# TG 18:2_18:3_20:1

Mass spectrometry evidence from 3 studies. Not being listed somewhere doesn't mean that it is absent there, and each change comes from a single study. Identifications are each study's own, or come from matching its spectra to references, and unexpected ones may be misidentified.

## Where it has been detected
shoot (Arabidopsis thaliana) | 2 studies
root (Arabidopsis thaliana) | 1 study
colon contents (Mus musculus) | 1 study
colon contents (Mus musculus with Trichinella spiralis) | 1 study

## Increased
100 ng/ml tunicamycin vs 0.01% DMSO mock, ire1a ire1b double mutant [shoots of 14-day-old Arabidopsis thaliana seedlings grown in vitro]: 7-fold (n=6)
ire1a ire1b double mutant vs wild type, both on 30 ng/ml tunicamycin [shoots of 14-day-old Arabidopsis thaliana seedlings grown in vitro]: 2.1-fold (n=6)
ire1a ire1b double mutant vs wild type, both on 100 ng/ml tunicamycin [shoots of 14-day-old Arabidopsis thaliana seedlings grown in vitro]: 7.6-fold (n=6)
tunicamycin (100 ng/ml) vs DMSO, ire1a ire1b double mutant [shoots of 14-day-old Arabidopsis thaliana seedlings grown in vitro]: 3.8-fold (n=6)
ire1a ire1b double mutant vs wild type, both on tunicamycin [shoots of 14-day-old Arabidopsis thaliana seedlings grown in vitro]: 3-fold (n=6)

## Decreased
IRE1A-complemented vs ire1a ire1b double mutant, both on tunicamycin [shoots of 14-day-old Arabidopsis thaliana seedlings grown in vitro]: 2.2-fold (n=6)
IRE1B-complemented vs ire1a ire1b double mutant, both on tunicamycin [shoots of 14-day-old Arabidopsis thaliana seedlings grown in vitro]: 2.7-fold (n=6)